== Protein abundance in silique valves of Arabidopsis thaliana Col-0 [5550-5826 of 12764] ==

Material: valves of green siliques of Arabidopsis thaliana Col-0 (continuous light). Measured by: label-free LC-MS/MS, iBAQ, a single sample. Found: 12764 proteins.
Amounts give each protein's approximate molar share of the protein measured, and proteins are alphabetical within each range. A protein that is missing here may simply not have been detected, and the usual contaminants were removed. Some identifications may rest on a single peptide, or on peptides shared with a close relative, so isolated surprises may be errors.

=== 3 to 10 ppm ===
Aspartic proteinase 36 (A36) [Q4V3D2]; Protein ABA DEFICIENT 4, chloroplastic (ABA4) [Q8LFP9]; ABC transporter F family member 5 (ABCF5) [Q9LV93]; ABC transporter I family member 11, chloroplastic (ABCI11) [Q8LEF6]; Acetolactate synthase small subunit 1, chloroplastic (AHASS1) [Q93YZ7]; Aspartokinase 3, chloroplastic (AK3) [Q9S702]; Probable anion transporter 4, chloroplastic (ANTR4) [Q66GI9]; Protein ANTHESIS POMOTING FACTOR 1 (APRF1) [Q9LYK6]; Rac-like GTP-binding protein ARAC3 (ARAC3) [Q38912]; Rac-like GTP-binding protein ARAC6 (ARAC6) [Q9SBJ6]; AT-rich interactive domain-containing protein 3 (ARID3) [Q940Y3]; Shaggy-related protein kinase alpha (ASK1) [P43288]; Asparagine synthetase [glutamine-hydrolyzing] 3 (ASN3) [Q9LFU1]; LisH and RanBPM domains containing protein (At1g06060) [AT1G06060]; AT1G07030; Uncharacterized protein (At1g07470) [AT1G07470]; Cytochrome C oxidase assembly factor (At1g10865) [AT1G10865]; (thale cress) hypothetical protein (At1g14060) [AT1G14060]; Uncharacterized protein At1g15410 (At1g15410) [AT1G15410]; (thale cress) hypothetical protein (At1g19170) [AT1G19170]; Ubiquitin system component Cue protein (At1g27752) [AT1G27752]; GBF-interacting protein 1 N-terminal domain-containing protein (At1g29370) [AT1G29370]; Uncharacterized protein At1g36050 (At1g36050) [AT1G36050]; IMS import disulfide relay-system CHCH-CHCH-like Cx9C domain-containing protein (At1g47278) [AT1G47278]; Uncharacterized protein At1g48110 (At1g48110) [AT1G48110].
AT1G50120; At1g50570 (At1g50570) [AT1G50570]; RNA-binding S4 domain-containing protein (At1g53120) [AT1G53120]; Small ribosomal subunit protein mS78 (rPPR3a) (At1g55890) [Q9LG23]; Phosphoglycerate mutase-like protein 2 (At1g58280) [F4IBB2]; AT1G60000 protein (At1g60000) [AT1G60000]; Probable aldo-keto reductase 3 (At1g60690) [O22707]; Arginine--tRNA ligase, cytoplasmic (At1g66530) [Q9C713]; Probable plastidic glucose transporter 2 (At1g67300) [Q9FYG3]; Prolyl endopeptidase (At1g69020) [AT1G69020]; Uncharacterized protein At1g78450 (At1g78450) [AT1G78450]; AT1G78880; DNA helicase (At2g03270) [AT2G03270]; Protein MAIN-LIKE 2 (At2g04865) [F4IFD0]; Defensin-like protein 112 (At2g12475) [Q2V488]; At2g14045 (At2g14045) [AT2G14045]; DUF7798 domain-containing protein (At2g15860) [AT2G15860]; Pre-mRNA-splicing factor SYF2 (At2g16860) [AT2G16860]; UPF0496 protein At2g18630 (At2g18630) [Q56XQ0]; Large ribosomal subunit protein uL4m (At2g20060) [AT2G20060]; Uncharacterized protein (At2g24395) [AT2G24395]; Uncharacterized protein (At2g28120) [AT2G28120]; Vacuolar ATPase assembly integral membrane protein VMA21 homolog (At2g31710) [AT2G31710]; Uncharacterized protein At2g32640 (At2g32640) [AT2G32640]; Large ribosomal subunit protein mL102 (rPPR5) (At2g37230) [Q9ZUU3].
Protein YIP (At2g39805) [AT2G39805]; At2g43540 (At2g43540) [AT2G43540]; Endochitinase At2g43590 (At2g43590) [O24658]; Proline-rich receptor-like kinase, putative (DUF1421) (At3g01560) [AT3G01560]; soluble epoxide hydrolase (At3g05600) [AT3G05600]; RING/U-box superfamily protein (At3g06330) [AT3G06330]; (thale cress) hypothetical protein (At3g07790) [AT3G07790]; (thale cress) hypothetical protein (At3g10210) [AT3G10210]; Uncharacterized protein At3g11560 (At3g11560) [AT3G11560]; Exocyst subunit Exo70 family protein (At3g14090) [AT3G14090]; glucan endo-1,3-beta-D-glucosidase (At3g15800) [AT3G15800]; TRAF-like family protein (At3g17380) [AT3G17380]; UV-B-induced protein At3g17800, chloroplastic (At3g17800) [Q9LVJ0]; Transmembrane protein (At3g25805) [AT3G25805]; AT3g27050/MOJ10_14 (At3g27050) [AT3G27050]; Anthocyanin acyltransferase-like protein (At3g29635) [AT3G29635]; Phosphatidate cytidylyltransferase, mitochondrial (At3g47630) [AT3G47630]; Alpha/beta-Hydrolases superfamily protein (At3g48410) [AT3G48410]; (thale cress) hypothetical protein (At3g51010) [AT3G51010]; Altered inheritance of mitochondria protein (At3g51100) [AT3G51100]; At3g52390 (At3g52390) [AT3G52390]; AT3G52660; AT3G56750; AT3G57220; F-box protein At3g58530 (At3g58530) [Q8LB33].
Putative zinc-finger protein (At3g62240) [AT3G62240]; NPL4-like protein 1 (At3g63000) [Q9LYC2]; Uncharacterized protein At4g01290 (At4g01290) [AT4G01290]; non-specific serine/threonine protein kinase (At4g02630) [AT4G02630]; U1 small nuclear ribonucleoprotein C (At4g03120) [Q56XE4]; Inosine triphosphate pyrophosphatase (At4g13720) [Q8L968]; Probable methyltransferase PMT3 (At4g14360) [Q93YV7]; Transmembrane protein (At4g16695) [AT4G16695]; Large ribosomal subunit protein bL19cz (At4g17560) [Q8W463]; At4g25660 (At4g25660) [AT4G25660]; Low temperature and salt responsive protein family (At4g28088) [AT4G28088]; Transmembrane protein (At4g32680) [AT4G32680]; Uncharacterized protein (At4g33120) [AT4G33120]; AT4G36790; RRM domain-containing protein (At4g36960) [AT4G36960]; (thale cress) hypothetical protein (At5g01200) [AT5G01200]; AT5G01430; Uncharacterized protein At5g06220 (At5g06220) [AT5G06220]; Uncharacterized protein At5g11600 (At5g11600) [AT5G11600]; At5g11730 (At5g11730) [AT5G11730]; ADP-ribosylation factor (At5g17060) [AT5G17060]; AT5G17440; Low-density receptor-like protein (At5g18850) [AT5G18850]; At5g22040 (At5g22040) [AT5G22040]; AT5g23390/T32G24_2 (At5g23390) [AT5G23390].
Alpha/beta-Hydrolases superfamily protein (At5g37710) [AT5G37710]; Serine aminopeptidase S33 domain-containing protein (At5g38220) [AT5G38220]; Crooked neck protein, putative / cell cycle protein (At5g41770) [AT5G41770]; 1-aminocyclopropane-1-carboxylate oxidase homolog 9 (At5g43440) [Q9LSW7]; Alpha/beta-Hydrolases superfamily protein (At5g49950) [AT5G49950]; AT1g27100/T7N9_16 (At5g54855) [AT5G54855]; GDSL esterase/lipase At5g55050 (At5g55050) [Q9FIA1]; AT5G55210; Uncharacterized Rho GTPase-activating protein At5g61530 (At5g61530) [Q3E875]; AT5G64010; BLOC-1-related complex subunit 5 (At5g66290) [AT5G66290]; Autophagy-related protein 8f (ATG8F) [Q8VYK7]; Probable pterin-4-alpha-carbinolamine dehydratase, chloroplastic (ATP1) [Q9LU63]; BAG family molecular chaperone regulator 3 (BAG3) [Q9LYP4]; Beta-glucosidase 11 (BGLU11) [B3H5Q1]; Transcription factor bHLH128 (BHLH128) [Q8H102]; BRCC36A [AT1G80210]; RNA-binding protein BRN1 (BRN1) [Q8LFS6]; Signal recognition particle 43 kDa protein, chloroplastic (CAO) [O22265]; Calmodulin-binding protein 60 B (CBP60B) [Q9FKL6]; Calmodulin-binding protein 60 C (CBP60C) [C0SV51]; Cyclin-dependent kinase C-2 (CDKC-2) [Q8W4P1]; Cellulose synthase A catalytic subunit 7 [UDP-forming] (CESA7) [Q9SWW6]; Magnesium-chelatase subunit ChlH, chloroplastic (CHLH) [Q9FNB0]; ISWI chromatin-remodeling complex ATPase CHR11 (CHR11) [Q8RWY3].
Polyadenylate-binding protein-interacting protein 11 (CID11) [Q9LPI5]; Thioredoxin-like protein CITRX, chloroplastic (CITRX) [Q9M7X9]; CLIP-associated protein (CLASP) [Q8RWY6]; Chorismate mutase 2 (CM2) [Q9S7H4]; Calmodulin-binding receptor-like cytoplasmic kinase 2 (CRCK2) [Q8VZJ9]; Calmodulin-binding receptor-like cytoplasmic kinase 3 (CRCK3) [Q9ASQ5]; Splicing factor Cactin (CTN) [F4I2J8]; Carboxyl-terminal-processing peptidase 3, chloroplastic (CTPA3) [F4J3G5]; Pre-mRNA-splicing factor ATP-dependent RNA helicase DEAH7 (CUV) [F4K2E9]; Probable carboxylesterase 1 (CXE1) [Q9LMA7]; Peptidyl-prolyl cis-trans isomerase CYP21-2 (CYP21-2) [Q8L8W5]; Peptidyl-prolyl cis-trans isomerase CYP65 (CYP65) [Q9FJX0]; Cytochrome P450 705A5 (CYP705A5) [Q9FI39]; Cytochrome P450 72A15 (CYP72A15) [Q9LUC5]; Hexahomomethionine N-hydroxylase (CYP79F2) [Q9FUY7]; Alpha-dioxygenase 2 (DOX2) [Q9C9U3]; Protein DETOXIFICATION 33 (DTX33) [Q9SX83]; DUF724 domain-containing protein 1 (DUF1) [Q9ZVT1]; Protein EMBRYO SAC DEVELOPMENT ARREST 30 (EDA30) [F4J2C8]; Protein ENHANCED DISEASE RESISTANCE 2 (EDR2) [F4JSE7]; LRR receptor-like serine/threonine-protein kinase EFR (EFR) [C0LGT6]; ELF9 [AT5G16260]; EMB2756 [AT1G34550]; Protein EMSY-LIKE 3 (EML3) [F4K2F0]; Early nodulin-like protein 4 (ENODL4) [Q84JV2].
Exocyst complex component EXO70B1 (EXO70B1) [Q9FGH9]; Frataxin, mitochondrial (FH) [Q9ZR07]; FHA domain-containing protein FHA2 (FHA2) [Q9SFV2]; Peptidyl-prolyl cis-trans isomerase FKBP42 (FKBP42) [Q9LDC0]; Peptidyl-prolyl cis-trans isomerase FKBP65 (FKBP65) [Q9FJL3]; Dihydroneopterin aldolase 1 (FOLB1) [Q9SF23]; Farnesyl pyrophosphate synthase 2 (FPS2) [Q43315]; Probable inactive ATP-dependent zinc metalloprotease FTSHI 5, chloroplastic (FTSHI5) [F4J3N2]; GATA transcription factor 25 (GATA25) [Q9LRH6]; GBF-interacting protein 1 (GIP1) [Q8VZS6]; UDP-N-acetylglucosamine diphosphorylase 2 (GLCNAC1PUT2) [O64765]; Glycolate oxidase 3 (GLO5) [O49506]; GCN5-related N-acetyltransferase 5, chloroplastic (GNAT5) [Q9LR91]; Serine/threonine-protein kinase GRIK2 (GRIK2) [Q5HZ38]; Protein GRIP (GRIP) [Q8S2T0]; Glutathione S-transferase L1 (GSTL1) [Q6NLB0]; Putative glycosyltransferase 7 (GT7) [O81007]; Protein phosphatase 2C 16 (HAB1) [Q9CAJ0]; DExH-box ATP-dependent RNA helicase DExH10 (HEN2) [Q9ZVW2]; Hydroxyproline O-galactosyltransferase HPGT1 (HPTG1) [Q94F27]; Hexokinase-3 (HXK3) [Q9LPS1]; Auxin-responsive protein IAA7 (IAA7) [Q38825]; Immune-associated nucleotide-binding protein 9 (IAN9) [F4HT21]; Protein IQ-DOMAIN 2 (IQD2) [Q93ZH7]; RNA polymerase II transcriptional coactivator KELP (KELP) [O65155].
La protein 2 (LA2) [Q0V7U7]; La-related protein 6A (LARP6A) [Q94A38]; L-cysteine desulfhydrase (LCD) [Q9M1R1]; Lysine histidine transporter 2 (LHT2) [Q9LRB5]; Protein LIGHT-DEPENDENT SHORT HYPOCOTYLS 5 (LSH5) [Q9FGH2]; Protein LIGHT-DEPENDENT SHORT HYPOCOTYLS 6 (LSH6) [Q9LMK2]; Sm-like protein LSM36B (LSM6B) [O22823]; Membrane-associated progesterone-binding protein 4 (MAPR4) [Q2HIW2]; Mini zinc finger protein 2 (MIF2) [Q9LJW5]; Adenylyltransferase and sulfurtransferase MOCS3 (MOCS3) [Q9ZNW0]; Multiple organellar RNA editing factor 6, mitochondrial (MORF6) [O82169]; Mechanosensitive ion channel protein 10 (MSL10) [Q9LYG9]; N-terminal acetyltransferase B complex catalytic subunit NAA20 (NAA20) [Q8LGI8]; NAC domain-containing protein 19 (NAC019) [Q9C932]; Protein SODIUM POTASSIUM ROOT DEFECTIVE 2 (NAKR2) [Q58FZ0]; Protein NETWORKED 1D (NET1D) [F4HZB5]; Protein NETWORKED 2D (NET2D) [F4IJK1]; Protein NUCLEAR FUSION DEFECTIVE 2 (NFD2) [Q9FYL8]; Protein NLP6 (NLP6) [Q8RWY4]; Non-specific phospholipase C4 (NPC4) [Q9SRQ7]; DNA-directed RNA polymerases II and V subunit 8A (NRPB8A) [O81097]; MACPF domain-containing protein NSL1 (NSL1) [Q9SGN6]; Nuclear speckle RNA-binding protein A (NSRA) [A1A6K6]; Nuclear pore complex protein NUP43 (NUP43) [Q24JJ9]; Nuclear pore complex protein NUP88 (NUP88) [Q9FFK6].
Outer envelope pore protein 24A, chloroplastic (OEP24A) [Q1H5C9]; OVARIAN TUMOR DOMAIN-containing deubiquitinating enzyme 1 (OTU1) [Q8LG98]; Pantothenate kinase 1 (PANK1) [O80765]; Probable protein S-acyltransferase 14 (PAT14) [Q8VYP5]; Plant cysteine oxidase 4 (PCO4) [Q9SJI9]; Protein PIGMENT DEFECTIVE 338, chloroplastic (PDE338) [Q9M9H4]; Plasmodesmata-located protein 8 (PDLP8) [Q6NKQ9]; Protein PHOX1 (PHOX1) [F4IRM4]; Probable inorganic phosphate transporter 1-6 (PHT1-6) [Q9ZWT3]; Probable aquaporin PIP2-5 (PIP2-5) [Q9SV31]; CHD3-type chromatin-remodeling factor PICKLE (PKL) [Q9S775]; Probable pinoresinol-lariciresinol reductase 3 (PLR3) [O65679]; Pectinesterase 1 (PME1) [Q43867]; Probable pectinesterase 8 (PME8) [O23038]; Pectinesterase inhibitor 3 (PMEI3) [Q84WE4]; Peptide-N(4)-(N-acetyl-beta-glucosaminyl)asparagine amidase (PNG1) [Q9FGY9]; Probable transcription factor PosF21 (POSF21) [Q04088]; Probable protein phosphatase 2C 33 (PPC6-1) [Q9M8R7]; PRA1 family protein A3 (PRA1A3) [Q8W115]; Photosystem I assembly factor PSA3, chloroplastic (PSA3) [Q9M3C6]; Mitochondrial uncoupling protein 5 (PUMP5) [Q9SJY5]; Plant UBX domain-containing protein 2 (PUX2) [Q9ZU93]; Ras-related protein RABA5b (RABA5B) [Q9SRS5]; RHOMBOID-like protein 4 (RBL4) [F4JBM4]; Protein RDM16 (RDM16) [Q9C7E7].
E3 ubiquitin-protein ligase RGLG2 (RGLG2) [Q9LY87]; E3 ubiquitin-protein ligase RGLG5 (RGLG5) [Q8LB88]; Geranylgeranyl transferase type-2 subunit beta 1 (RGTB1) [Q84J75]; DEAD-box ATP-dependent RNA helicase 24 (RH24) [O22907]; Monofunctional riboflavin biosynthesis protein RIBA 2, chloroplastic (RIBA2) [Q6NLQ7]; Cytochrome b5 domain-containing protein RLF (RLF) [Q9LXD1]; Large ribosomal subunit protein eL20x (RPL18AC) [Q9LUD4]; Large ribosomal subunit protein bL21m (RPL21M) [Q8L9A0]; Large ribosomal subunit protein uL3m (RPL3B) [Q9LRN8]; 26S proteasome non-ATPase regulatory subunit 2 homolog B (RPN1B) [Q6XJG8]; 26S proteasome non-ATPase regulatory subunit 7 homolog B (RPN8B) [Q9C774]; Probable disease resistance RPP8-like protein 4 (RPP8L4) [Q9FJK8]; Serine/arginine-rich splicing factor RS31 (RS31) [P92964]; Glycine-rich RNA-binding protein RZ1C (RZ1C) [Q8RWN5]; Sister-chromatid cohesion protein 3 (SCC3) [O82265]; SUMO-conjugating enzyme SCE1 (SCE1) [Q42551]; Magnesium dechelatase SGR1, chloroplastic (SGR1) [O82741]; DExH-box ATP-dependent RNA helicase DExH11 (SKI2) [F4JAA5]; Probable inactive shikimate kinase like 2, chloroplastic (SKL2) [O82290]; Paired amphipathic helix protein Sin3-like 2 (SNL2) [Q9LFQ3]; Leucine-rich repeat receptor-like serine/threonine/tyrosine-protein kinase SOBIR1 (SOBIR1) [Q9SKB2]; Cytosolic sulfotransferase 11 (SOT11) [Q8RV79]; S-protein homolog 5 (SPH5) [O23020]; Protein STRUBBELIG-RECEPTOR FAMILY 3 (SRF3) [Q6R2K3]; Serine/threonine-protein kinase SRK2B (SRK2B) [Q9C958].
Protein STRICTOSIDINE SYNTHASE-LIKE 8 (SSL8) [Q9M1J7]; Serine/threonine-protein kinase STY13 (STY13) [Q9ZQ31]; SUB1 [AT4G08810]; Probable sulfate transporter 4.2 (SULTR4;2) [Q8GYH8]; Bidirectional sugar transporter SWEET13 (SWEET13) [Q9FGQ2]; Bidirectional sugar transporter SWEET17 (SWEET17) [Q84WN3]; Protein SWEETIE (SWEETIE) [F4HRS2]; Syntaxin-43 (SYP43) [Q9SUJ1]; Thylakoid ADP,ATP carrier protein, chloroplastic (TAAC) [Q9M024]; Bifunctional TENA-E protein (TENA_E) [Q9ASY9]; Thylakoid membrane protein TERC, chloroplastic (TERC) [F4JZG9]; Mitochondrial import inner membrane translocase subunit TIM14-1 (TIM14-1) [Q8RV04]; Receptor-like kinase TMK4 (TMK4) [Q9LK43]; Alpha,alpha-trehalose-phosphate synthase [UDP-forming] 5 (TPS5) [O23617]; Arogenate dehydrogenase 1, chloroplastic (TYRAAT1) [Q944B6]; Ubinuclein-1 (UBN1) [Q8RX78]; Ubiquitin carboxyl-terminal hydrolase 10 (UBP10) [Q9ZSB5]; Ubiquitin-conjugating enzyme E2 variant 1A (UEV1A) [Q93YP0]; UDP-glycosyltransferase 76B1 (UGT76B1) [Q9C768]; UDP-glycosyltransferase 85A5 (UGT85A5) [Q9LMF0]; Ureide permease 2 (UPS2) [Q9ZQ89]; CMP-sialic acid transporter 3 (UTR6) [Q9C5H6]; Vascular-related unknown protein 1 (VUP1) [Q9LSZ3]; Myosin-6 (XI-2) [Q9LKB9]; Myosin-11 (XI-E) [F4HWY6].
Xyloglucan 6-xylosyltransferase 1 (XXT1) [Q9LZJ3]; Beta-1,2-xylosyltransferase (XYLT) [Q9LDH0].